TG 58:0

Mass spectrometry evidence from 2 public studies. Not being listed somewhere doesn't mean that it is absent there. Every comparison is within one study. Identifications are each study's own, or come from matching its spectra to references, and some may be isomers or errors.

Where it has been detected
seed (Chenopodium album) | 1 study
seed (Chenopodium formosanum) | 1 study
seed (Chenopodium quinoa) | 1 study
breast milk (Homo sapiens) | 1 study